Arachidic acid

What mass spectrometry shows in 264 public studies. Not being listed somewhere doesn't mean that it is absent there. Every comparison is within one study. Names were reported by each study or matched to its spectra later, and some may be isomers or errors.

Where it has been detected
blood plasma (Homo sapiens) [26 studies]
blood serum (Homo sapiens) [19 studies]
blood serum (Mus musculus) [15 studies]
feces (Homo sapiens) [12 studies]
feces (Mus musculus) [11 studies]
liver (Mus musculus) [6 studies]
heart (Mus musculus) [6 studies]
blood plasma (Mus musculus) [5 studies]
rumen fluid (Bos taurus) [4 studies]
cecal contents (Mus musculus) [4 studies]
colon contents (Mus musculus) [3 studies]
kidney (Mus musculus) [3 studies]
blood serum (Rattus norvegicus) [3 studies]
blood serum (Sus scrofa) [3 studies]
blood serum (Bos taurus) [2 studies]
head (Drosophila melanogaster) [2 studies]
cecal contents (Gallus gallus) [2 studies]
blood serum (Gallus gallus) [2 studies]
nasal lavage fluid (Homo sapiens) [2 studies]
breast milk (Homo sapiens) [2 studies]
intestinal contents (Mus musculus) [2 studies]
gastrocnemius muscle (Mus musculus) [2 studies]
cerebral cortex (Mus musculus) [2 studies]
quadriceps muscle (Mus musculus) [2 studies]
brain (Mus musculus) [2 studies]
leaf (Nicotiana tabacum) [2 studies]
liver (Rattus norvegicus) [2 studies]
tuber (Solanum tuberosum) [2 studies]
cultured cells (Alexandrium sp.) [1 study]
cultured cells (Amphidinium sp.) [1 study]
feces (Andrias davidianus) [1 study]
larva (Anisakis simplex) [1 study]
liver (Aquarana catesbeiana) [1 study]
seed (Arabidopsis thaliana) [1 study]
hemolymph (Bombus terrestris) [1 study]
whole organism (Bombyx mori) [1 study]
lung (Bos grunniens) [1 study]
milk (Bos grunniens) [1 study]
feces (Bos taurus) [1 study]
rectal contents (Bos taurus) [1 study]
colostrum (Bos taurus) [1 study]
mammary gland (Bos taurus) [1 study]
blood plasma (Bos taurus) [1 study]
milk (Bos taurus) [1 study]
guard cells (Brassica napus) [1 study]
milk (Bubalus bubalis) [1 study]
milk (Camelus bactrianus) [1 study]
semen (Capra hircus) [1 study]
skin (Capra hircus) [1 study]
rectal contents (Capra hircus) [1 study]
milk (Capra hircus) [1 study]
feces (Capra hircus) [1 study]
blood serum (Capra hircus) [1 study]
ovary (Capra hircus) [1 study]
shoot apical meristem (Carica papaya) [1 study]
feces (Cervus elaphus) [1 study]
antler tip mesenchyme (Cervus nippon) [1 study]
whole plant (Cremastra appendiculata) [1 study]
kidney marrow (Danio rerio) [1 study]
cultured cells (Ditylum sp.) [1 study]
carcass (Drosophila melanogaster) [1 study]
gut (Drosophila melanogaster) [1 study]
whole body (Drosophila melanogaster) [1 study]
third instar larva (Drosophila melanogaster) [1 study]
cultured cells (Dunaliella sp.) [1 study]
cultured cells (Emiliania huxleyi) [1 study]
milk (Equus asinus) [1 study]
milk (Equus caballus) [1 study]
feces (Felis catus) [1 study]
tempeh (Glycine max with Rhizopus sp.) [1 study]
HEK293 cells (Homo sapiens) [1 study]
liver (Homo sapiens) [1 study]
saliva (Homo sapiens) [1 study]
HEK293T cells (Homo sapiens) [1 study]
HCT116 cells (Homo sapiens) [1 study]
H1792 cells (Homo sapiens) [1 study]
skeletal muscle (Homo sapiens) [1 study]
heart left ventricle (Homo sapiens) [1 study]
colostrum (Homo sapiens) [1 study]
A549 cells (Homo sapiens) [1 study]
colon (Homo sapiens) [1 study]
tear fluid (Homo sapiens) [1 study]
seminal plasma (Homo sapiens) [1 study]
N/TERT-1 cells (Homo sapiens) [1 study]
786-O xenograft tumor (Homo sapiens with Mus musculus) [1 study]
pluripotent stem cells (Homo sapiens) [1 study]
definitive endoderm (Homo sapiens) [1 study]
kidney (Homo sapiens) [1 study]
biliary organoids (Homo sapiens) [1 study]
bronchial epithelial lining fluid (Homo sapiens) [1 study]
sputum (Homo sapiens) [1 study]
B cells (Homo sapiens) [1 study]
B cells (Homo sapiens with Human gammaherpesvirus 4) [1 study]
PC-3M cells (Homo sapiens) [1 study]
skin (Homo sapiens) [1 study]
patient-derived xenograft tumor (Homo sapiens with Mus musculus) [1 study]
breast tumor (Homo sapiens) [1 study]
meconium (Homo sapiens) [1 study]
leukocytes (Homo sapiens) [1 study]
semen (Homo sapiens) [1 study]
MCF-7 cells (Homo sapiens) [1 study]
MDA-MB-231 cells (Homo sapiens) [1 study]
HSC-3 cells (Homo sapiens) [1 study]
milk (Homo sapiens) [1 study]
esophageal squamous cell carcinoma cells (Homo sapiens) [1 study]
cervicovaginal fluid (Homo sapiens) [1 study]
glioblastoma xenograft (Homo sapiens with Mus musculus) [1 study]
Jurkat cells (Homo sapiens) [1 study]
MOLT-16 cells (Homo sapiens) [1 study]
PANC-1 cells (Homo sapiens) [1 study]
SW1990 cells (Homo sapiens) [1 study]
pancreas (Homo sapiens) [1 study]
Panc 10.05 cells (Homo sapiens) [1 study]
leaf (Hordeum vulgare) [1 study]
ISE6 cells (Ixodes scapularis) [1 study]
ISE6 cells (Ixodes scapularis with Anaplasma phagocytophilum) [1 study]
ISE6 cells (Ixodes scapularis with Borrelia burgdorferi) [1 study]
ISE6 cells (Ixodes scapularis with Rickettsia buchneri) [1 study]
bud (Lycium barbarum) [1 study]
anterior insular cortex (Macaca fascicularis) [1 study]
parietal cortex (Macaca fascicularis) [1 study]
primary visual cortex (Macaca fascicularis) [1 study]
seed (Medicago truncatula) [1 study]
epidermis (Mus musculus) [1 study]
hippocampus (Mus musculus) [1 study]
sperm (Mus musculus) [1 study]
tumor-associated macrophages (Mus musculus) [1 study]
bone marrow-derived osteoclasts (Mus musculus) [1 study]
colon (Mus musculus) [1 study]
4T1 tumor (Mus musculus) [1 study]
skin (Mus musculus) [1 study]
tear fluid (Mus musculus) [1 study]
MSIE cells (Mus musculus) [1 study]
lung (Mus musculus) [1 study]
colonic contents (Mus musculus) [1 study]
brown adipocytes (Mus musculus) [1 study]
inner ear (Mus musculus) [1 study]
epididymal white adipose tissue (Mus musculus) [1 study]
skeletal muscle (Mus musculus) [1 study]
visceral white adipose tissue (Mus musculus) [1 study]
embryonic stem cells (Mus musculus) [1 study]
prostate (Mus musculus) [1 study]
placenta (Mus musculus) [1 study]
fetal serum (Mus musculus) [1 study]
brown adipose tissue (Mus musculus) [1 study]
embryonic fibroblasts (Mus musculus) [1 study]
uterus (Mus musculus) [1 study]
striatum (Mus musculus) [1 study]
bone marrow stromal cells (Mus musculus) [1 study]
root (Nicotiana tabacum) [1 study]
liver (Oncorhynchus mykiss) [1 study]
blood plasma (Oryctolagus cuniculus) [1 study]
longissimus dorsi muscle (Oryctolagus cuniculus) [1 study]
grain (Oryza sativa) [1 study]
seed (Oryza sativa) [1 study]
longissimus dorsi muscle (Ovis aries) [1 study]
colonic contents (Ovis aries) [1 study]
rumen contents (Ovis aries) [1 study]
milk (Ovis aries) [1 study]
rhizome (Paris fargesii) [1 study]
rhizome (Paris forrestii) [1 study]
rhizome (Paris polyphylla var. yunnanensis) [1 study]
hepatopancreas (Penaeus vannamei) [1 study]
cultured cells (Phaeodactylum tricornutum) [1 study]
phloem (Populus tremula) [1 study]
cambium (Populus tremula) [1 study]
expanding xylem (Populus tremula) [1 study]
mature xylem (Populus tremula) [1 study]
cultured cells (Prymnesium sp.) [1 study]
cecal content (Rattus norvegicus) [1 study]
intestinal contents (Rattus norvegicus) [1 study]
left ventricle (Rattus norvegicus) [1 study]
cultured cells (Saccharomyces cerevisiae) [1 study]
cultured cells (Staphylococcus aureus) [1 study]
blood plasma (Sus scrofa) [1 study]
feces (Sus scrofa) [1 study]
heart (Sus scrofa) [1 study]
milk (Sus scrofa) [1 study]
jejunal contents (Sus scrofa) [1 study]
pupa (Telenomus remus) [1 study]
cultured cells (Thalassiosira sp.) [1 study]
grain flour (Triticum aestivum) [1 study]
berry (Vitis vinifera) [1 study]
leaf (Zea mays) [1 study]
agricultural soil (microbial community) [1 study]
grassland soil (microbial community) [1 study]
pasture forage (microbial community) [1 study]
compost (microbial community) [1 study]
forest soil (microbial community) [1 study]
rhizosphere soil (microbial community) [1 study]
sinking marine particles (microbial community) [1 study]
fermented soybean (microbial community with Glycine max) [1 study]
supragingival dental plaque (microbial community with Homo sapiens) [1 study]
rhizosphere soil (microbial community with Glycine max) [1 study]
sediment porewater (microbial community) [1 study]

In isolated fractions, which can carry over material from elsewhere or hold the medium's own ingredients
Huh7 cells, Golgi apparatus (Homo sapiens) [1 study]
blood plasma, extracellular vesicles (Homo sapiens) [1 study]
leaf surface, surface exudates (Lactuca sativa with Escherichia coli) [1 study]
proximal colon, mucus (Mus musculus) [1 study]
mid colon, mucus (Mus musculus) [1 study]
bone marrow-derived macrophages, culture medium (Mus musculus) [1 study]
cultured cells, culture medium (Trypanosoma congolense) [1 study]
culture medium (Trypanosoma congolense) [1 study]

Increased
Fatp4 knockout vs heterozygous control — fatty acid fraction of free lipids from epidermis of newborn mice — 4.2× (n=4)
wild vs captive red deer — feces of Gansu red deer (Cervus elaphus kansuensis) — 4.7× (n=6)
day 5 pre-fermentation vs day 0 steamed beans — black soybeans during Sojae Semen Praeparatum fermentation — 7.5× (n=3)
black rice varieties vs red rice varieties — mature unmilled grains of Asian rice (Oryza sativa) varieties — 2.5× (n=24)
chronic unpredictable mild stress (4 weeks) vs unstressed control — hippocampus of male C57BL/6J mice — 2.9× (n=6)
24 h fasting vs ad libitum feeding — intestinal contents of male C57BL/6J mice — 6.2× (n=5)
Henoch-Schonlein purpura nephritis vs healthy — nasal lavage fluid of children — 2.2× (n=20)
summer heat stress vs normal period, heifers — rumen fluid of Holstein heifers — 1.7× (n=6)

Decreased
50 vs 30 days after pollination — embryos of developing Juglans mandshurica fruit — 2.7× (n=3)
70 vs 30 days after pollination — embryos of developing Juglans mandshurica fruit — 1.6× (n=3)
A769662 (8 h) vs DMSO — SV40 large T-immortalized mouse embryonic fibroblasts — 1.8× (n=3)
A769662 plus erastin vs erastin alone (8 h) — SV40 large T-immortalized mouse embryonic fibroblasts — 2.1× (n=3)
Fatp4 knockout with Fatp1 transgene vs Fatp4 knockout — fatty acid fraction of free lipids from epidermis of newborn mice — 3.6× (n=5)
chronic DSS colitis vs normal control — feces of C57BL/6 mice — 2.2× (n=5)
red rice varieties vs brown rice varieties — mature unmilled grains of Asian rice (Oryza sativa) varieties — 2.3× (n=4)
Semen Cuscutae flavonoids 120 mg/kg daily vs saline, both under chronic unpredictable mild stress — hippocampus of male C57BL/6J mice — 2.7× (n=6)
JTC801 (3.5 μM, 12 h) vs untreated — human PANC-1 pancreatic cancer cells — quantified only in untreated (n=6)
PDAC tumor vs non-tumor pancreatic tissue — pancreatic tissue from patients with pancreatic ductal adenocarcinoma — 1.6× (n=33)
300 m vs 150 m depth — sinking particles (marine snow) collected by net trap in the North Pacific Subtropical Gyre — 3.8× (n=13)

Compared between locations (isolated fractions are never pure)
expanding xylem vs cambium — tangential cryosections of the stem wood-forming zone of mature Populus tremula trees — 1.6× lower (n=5)